LPI 20:1

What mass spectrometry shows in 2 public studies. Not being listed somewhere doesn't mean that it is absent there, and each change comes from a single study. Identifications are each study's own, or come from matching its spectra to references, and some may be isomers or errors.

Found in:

  breast cancer cell lines (Homo sapiens) | 1 study
  ovary (Mytilus edulis) | 1 study
  testis (Mytilus edulis) | 1 study